Urinary metabolites across a TCDD dose series in female C57BL/6 mice

Female C57BL/6 mice were gavaged every four days with sesame oil or with 3, 10 or 30 µg/kg TCDD. TCDD is a persistent dioxin that activates the aryl hydrocarbon receptor (AhR), a transcription factor that induces xenobiotic-metabolizing enzymes and causes fatty liver and other liver injury in rodents. Urine was collected over two hours on day 26 and analysed with a targeted negative-mode LC-MS/MS panel.

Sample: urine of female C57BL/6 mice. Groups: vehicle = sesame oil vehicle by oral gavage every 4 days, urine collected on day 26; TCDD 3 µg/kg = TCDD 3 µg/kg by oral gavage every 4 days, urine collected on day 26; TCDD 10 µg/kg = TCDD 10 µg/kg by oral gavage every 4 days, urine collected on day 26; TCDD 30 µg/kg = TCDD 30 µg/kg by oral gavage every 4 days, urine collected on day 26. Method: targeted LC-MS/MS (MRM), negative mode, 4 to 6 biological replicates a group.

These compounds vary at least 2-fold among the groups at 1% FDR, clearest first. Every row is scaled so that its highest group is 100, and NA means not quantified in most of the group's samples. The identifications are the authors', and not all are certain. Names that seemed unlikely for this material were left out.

Xanthurenic acid | vehicle = 26, TCDD 3 µg/kg = 38, TCDD 10 µg/kg = 64, TCDD 30 µg/kg = 100
Glycolic acid | vehicle = 27, TCDD 3 µg/kg = 68, TCDD 10 µg/kg = 100, TCDD 30 µg/kg = 98
N-Acetylalanine | vehicle = 30, TCDD 3 µg/kg = 28, TCDD 10 µg/kg = 68, TCDD 30 µg/kg = 100
Tyrosine | vehicle = 33, TCDD 3 µg/kg = 42, TCDD 10 µg/kg = 66, TCDD 30 µg/kg = 100
Pyruvic acid | vehicle = 100, TCDD 3 µg/kg = 43, TCDD 10 µg/kg = 48, TCDD 30 µg/kg = 46

Xanthurenic acid and tyrosine rise step by step with dose and peak at the highest dose. N-acetylalanine rises from 10 µg/kg and peaks at 30 µg/kg. Glycolic acid reaches a plateau from 10 µg/kg. Pyruvic acid is highest in vehicle-treated mice and falls to under half at every dose.